== Small molecules and lipids in blood plasma of healthy adults (HILIC LC-MS, positive ion mode) ==

Fasting morning venous plasma from healthy adults was extracted with cold methanol/acetonitrile. The extract was profiled by untargeted hydrophilic-interaction liquid chromatography–mass spectrometry in positive ion mode. These samples served as the healthy reference in a study of rheumatoid arthritis treatment response.

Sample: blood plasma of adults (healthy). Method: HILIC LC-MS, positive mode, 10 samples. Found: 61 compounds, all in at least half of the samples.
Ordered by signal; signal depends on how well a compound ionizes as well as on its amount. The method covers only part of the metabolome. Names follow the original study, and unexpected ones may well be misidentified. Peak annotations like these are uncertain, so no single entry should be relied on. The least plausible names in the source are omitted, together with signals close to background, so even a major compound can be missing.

* Valine
* CAR 2:0
* LPC 18:0
* LPC 18:1
* LPC 20:4
* Phenylalanine
* Bilirubin
* 4-Hydroxyproline
* 13-HODE
* LPC 18:3
* PC 16:0_20:4
* Ornithine
* LPC 22:6
* Biliverdin
* LPC 20:3
* LPC 14:0
* CAR 18:1
* LPC O-16:0
* CAR 16:0
* CAR 10:0;OH
* N6,N6,N6-Trimethyllysine
* SM 18:1;O2/16:1
* PC 16:0_20:5
* SM 18:0;O2/16:1
* Sphingosine
* LPC P-16:0
* S1P
* CAR 14:0
* LPC 22:5
* LPC O-18:0
* LPI 20:4
* CAR 18:0
* SM 18:1;O2/14:0
* Orotic acid
* Cysteine-glutathione disulfide
* LPC 20:1
* 12,13-DiHOME
* Trimethylamine N-oxide
* Glutamic acid
* LPI 18:2
* Androsterone
* Glycocholic acid
* Dihomo-gamma-linolenic acid
* Kynurenic acid
* LPI 18:0
* Malic acid
* SM 18:1;O2/18:1 — seen in 9 of 10
* 1-Methyladenosine
* Palmitoleic acid
* SM 18:1;O2/15:0
* PC P-18:1/18:2 — seen in 9 of 10
* Hexadecanedioic acid
* SM 32:2;O2 — seen in 9 of 10
* PC 18:0_22:6 — seen in 8 of 10
* EPA
* Uridine — seen in 9 of 10
* Cholesterol sulfate
* 2-Hydroxyisocaproic acid
* Chenodeoxycholic acid
* 5-Acetylamino-6-amino-3-methyluracil
* Hypotaurine

Valine, acetylcarnitine and lysophosphatidylcholines, led by LPC 18:0 and LPC 18:1, give the strongest signals. Sphingomyelins and a series of acylcarnitines appear further down. Positive-mode electrospray strongly favours choline-containing lipids and carnitines, so the ranking reflects ionization efficiency as well as amount.